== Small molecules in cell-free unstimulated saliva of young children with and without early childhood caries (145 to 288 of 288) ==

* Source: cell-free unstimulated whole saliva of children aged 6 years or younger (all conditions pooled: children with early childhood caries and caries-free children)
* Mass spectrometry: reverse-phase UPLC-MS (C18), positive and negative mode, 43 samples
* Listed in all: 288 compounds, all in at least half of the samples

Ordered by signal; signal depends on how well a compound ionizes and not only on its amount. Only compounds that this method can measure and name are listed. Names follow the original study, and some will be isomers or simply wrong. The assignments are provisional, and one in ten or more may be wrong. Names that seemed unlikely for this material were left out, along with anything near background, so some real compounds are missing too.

metabolite	detected in
Arg-Leu	42/43
gamma-Glu-Leu	43/43
2-Oxoglutaric acid	43/43
Ser-Val	42/43
gamma-Glu-Gln	43/43
N6,N6,N6-Trimethyllysine	43/43
N-Acetylglutamic acid	43/43
Pimelic acid	43/43
Methylmalonylcarnitine	43/43
SDMA or ADMA	43/43
Oxalic acid	43/43
Gly-Leu	43/43
Ser-Tyr	43/43
Sucrose	41/43
Val-Leu	41/43
Pantothenic acid	43/43
p-Cresol sulfate	43/43
Glyceraldehyde 3-phosphate	43/43
Undecanoic acid	43/43
Glyceric acid	43/43
Ala-Leu	40/43
Ile-Leu	38/43
Serine	43/43
Ile-Asn	42/43
Mannitol or Sorbitol	43/43
N-Acetylphenylalanine	43/43
Arachidonic acid	43/43
Gly-Ile	43/43
4-Guanidinobutanoic acid	43/43
2'-O-Methyluridine	40/43
His-Leu	42/43
4-Hydroxyphenylpyruvic acid	43/43
Tetradecanedioic acid	43/43
GABA	43/43
Thr-Leu	43/43
alpha-Linolenic acid or gamma-Linolenic acid	43/43
Ile-Arg	36/43
Guanosine	36/43
Ile-Ile	38/43
gamma-Glu-Thr	38/43
AMP	43/43
Glucose 1-phosphate	41/43
gamma-Glu-Val	42/43
Leu-Glu	42/43
gamma-Glu-Phe	43/43
Phe-Val	40/43
gamma-Glu-Ile	43/43
N6-Methyllysine	43/43
Lys-Leu	40/43
Sedoheptulose 7-phosphate	42/43
3-Methylxanthine	43/43
Tartaric acid	43/43
Trp-Glu	42/43
Gly-His	42/43
CAR 6:0	43/43
1-Methyladenosine	40/43
Pseudouridine	42/43
Erythronic acid	43/43
Methylhistamine	32/43
Deoxyadenosine	36/43
Ile-Glu	40/43
Homostachydrine	43/43
Phosphoenolpyruvic acid	42/43
Val-Val	40/43
Hypaphorine	39/43
Leu-Trp	38/43
Glucosamine 6-phosphate	43/43
Ser-Ile	35/43
Lauroylglycine	43/43
Fructoselysine	39/43
Fructose 1,6-bisphosphate	42/43
Heptanoic acid	43/43
Cysteinylglycine disulfide	37/43
Val-Phe	38/43
Riboflavin	43/43
Ile-Val	37/43
5-Hydroxyindole sulfate	40/43
His-Ile	42/43
Cortisone	42/43
3-Hydroxyisovalerylcarnitine	40/43
N-Lactoylvaline	42/43
Ile-Tyr	35/43
2-Methylcitric acid or Homocitric acid	42/43
Myristoleic acid	43/43
Inosine	31/43
C-Glycosyltryptophan	42/43
Naringenin	30/43
Glucuronic acid	43/43
FA 15:1	43/43
Cysteic acid	42/43
Phenyl glucuronide	42/43
Ser-Phe	40/43
N-Acetyltyrosine	42/43
2-Hydroxymyristic acid	43/43
N-Lactoylleucine	34/43
Glycerophosphoglycerol	43/43
Heme	25/43
Acesulfame	25/43
Glycerophosphoinositol	43/43
Asp-Phe	41/43
N-Acetylhistidine	37/43
Indolelactic acid	34/43
2-Aminoadipic acid	43/43
Docosahexaenoic acid	43/43
5-Methyluridine	36/43
FA 20:1	43/43
1,2,3-Benzenetriol sulfate	38/43
N-Lactoyl-phenylalanine	34/43
Cyclamic acid	43/43
Ala-Ile	35/43
FA 20:3	39/43
Cysteinesulfinic acid	42/43
N-Acetyltryptophan	40/43
Lys-Ile	28/43
Phosphoserine	40/43
gamma-Glu-Tyr	30/43
1-Carboxyethylisoleucine	42/43
2,3-Dihydroxybenzoic acid	43/43
Daidzein	32/43
1-Carboxyethylleucine	42/43
Ile-Lys	22/43
Xanthosine	31/43
3-Hydroxydecanoic acid	43/43
Allantoin	43/43
3-Ureidopropionic acid	43/43
Glycochenodeoxycholic acid	27/43
FA 20:2	43/43
CDP	29/43
Gentisic acid	38/43
FA 12:1	43/43
N-Formylmethionine	30/43
myo-Inositol	33/43
alpha-Ketoglutaramic acid	41/43
N-Acetylmethionine	29/43
Succinyladenosine	25/43
FA 16:2	42/43
1,3-Bisphosphoglyceric acid or 2,3-Bisphosphoglyceric acid	35/43
8-Hydroxyoctanoic acid	38/43
Phosphothreonine	34/43
4-Methylcatechol sulfate	29/43
Glycerophosphoethanolamine	28/43
UMP	25/43
EPA	41/43
Deoxyuridine	22/43